## Metabolites detected in agricultural soil with and without added microplastics (LC-MS)

Agricultural soil was kept in greenhouse pots through repeated 20-day cycles of daily watering followed by drying, lasting up to 100 days in total. Some pots were left unamended, and others received polypropylene, polyethylene terephthalate (PET) or a biodegradable polyhexanediol/caprolactone-type microplastic. Small molecules were extracted from the soil with aqueous methanol and identified by untargeted LC-MS in positive- and negative-ion modes. The page lists compounds reported across all of these soils together, without amounts.

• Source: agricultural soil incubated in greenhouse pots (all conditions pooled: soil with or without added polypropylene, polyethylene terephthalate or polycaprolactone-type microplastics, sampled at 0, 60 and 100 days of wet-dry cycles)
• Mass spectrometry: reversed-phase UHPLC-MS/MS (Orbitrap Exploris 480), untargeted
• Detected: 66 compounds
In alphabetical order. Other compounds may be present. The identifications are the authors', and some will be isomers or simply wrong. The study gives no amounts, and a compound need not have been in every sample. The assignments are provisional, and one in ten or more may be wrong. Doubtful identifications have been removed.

• 16-Hydroxyhexadecanoic acid
• 2-Aminoadipic acid
• 2-Hydroxybutyric acid
• 2-Hydroxymyristic acid
• 3-Hydroxy-3-methylglutaric acid
• 3-Methyl-2-oxovaleric acid
• 5'-Methylthioadenosine
• Adenine
• Adenosine
• Azelaic acid
• Choline
• Citric acid
• Cyclo(Leu-Pro)
• Deoxyadenosine
• Deoxyguanosine
• Deoxyinosine
• Ergosterol
• Glutamic acid
• Glutamine
• Guanine
• Guanosine
• Hypoxanthine
• Ile-Ile
• Ile-Leu
• Indole-3-carboxaldehyde
• Inositol
• Isoleucine
• Ketoleucine
• Lactic acid
• Leu-Asp
• Leu-Glu
• Leu-Ile
• LPE 15:0
• LPE 16:0
• LPE 16:1
• LPE 17:0
• LPE 17:1
• LPE 18:1
• LPG 16:0
• LPG 18:1
• Malic acid
• Methionine
• N-Acetylglutamic acid
• N2-Acetylornithine
• Nicotinamide
• Nicotinic acid
• Palmitamide
• Phenylalanine
• Phenyllactic acid
• Phenylpyruvic acid
• Pipecolic acid
• Pyridoxal
• Pyroglutamic acid
• Quinic acid
• Rhamnose
• Serine
• Sucrose
• Terephthalic acid
• Threonine
• Tryptophan
• Tyrosine
• Uracil
• Uridine
• Val-Leu
• Val-Val
• Valine

Most of the detected compounds are common microbial metabolites: amino acids and short dipeptides, purine and pyrimidine nucleosides and bases, organic acids such as citric and malic acid, and lysophospholipids that include odd-chain species typical of bacteria. Ergosterol is a fungal membrane sterol, so it points to fungi within the soil community. Terephthalic acid is a building block of PET, and its detection may reflect the added plastic rather than soil metabolism.